Title: Changes in HepG2 culture medium after 72 hours of conditioning by the cells, HILIC LC-MS

Human HepG2 liver cancer cells were grown in DMEM with fetal bovine serum, penicillin/streptomycin and non-essential amino acids. Medium collected after 72 h is compared with medium taken when the cells were seeded. Falls in the medium reflect uptake or breakdown by the cells, and rises reflect compounds the cells release. Only 1 µl of medium per sample was analysed by hydrophilic-interaction LC-MS.

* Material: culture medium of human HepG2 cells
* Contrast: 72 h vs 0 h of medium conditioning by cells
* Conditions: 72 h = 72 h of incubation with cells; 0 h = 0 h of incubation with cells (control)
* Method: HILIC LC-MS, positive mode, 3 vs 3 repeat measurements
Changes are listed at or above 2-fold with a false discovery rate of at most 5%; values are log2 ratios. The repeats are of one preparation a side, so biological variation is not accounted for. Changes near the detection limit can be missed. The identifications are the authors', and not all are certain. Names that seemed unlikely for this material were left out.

Of 49 compounds tested, 9 were higher and 14 lower in “72 h” than in “0 h”.

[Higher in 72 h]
name	log2 fold change
7-Methylguanine	+5.7
1-Methyladenosine	+3.8
N2,N2-Dimethylguanosine	+2.7
Adenosine	+2.2
Methylguanosine	+2.0
Proline	+1.7
Sarcosine	+1.7
Pseudouridine	+1.7
Dimethylarginine	+1.5

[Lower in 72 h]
name	log2 fold change
Choline	-5.3
Phenylalanine	-4.2
Methionine	-2.9
Glutamine	-2.5
Leucine	-2.5
Methionine sulfoxide	-1.9
Tryptophan	-1.8
CAR 6:0	-1.8
Isoleucine	-1.7
Hypoxanthine	-1.7
Valine	-1.6
CAR 3:0	-1.4
Kynurenine	-1.2
CAR 5:0	-1.2

Choline falls most strongly, followed by essential amino acids such as phenylalanine, methionine, leucine, isoleucine, valine and tryptophan, along with glutamine; these are nutrients the growing cells consume. The compounds that rise are mostly modified RNA catabolites, including 7-methylguanine, 1-methyladenosine, N2,N2-dimethylguanosine, methylguanosine and pseudouridine, plus dimethylarginine, a product of protein breakdown. All replicates are repeat measurements of medium from one culture, so the result rests on a single flask.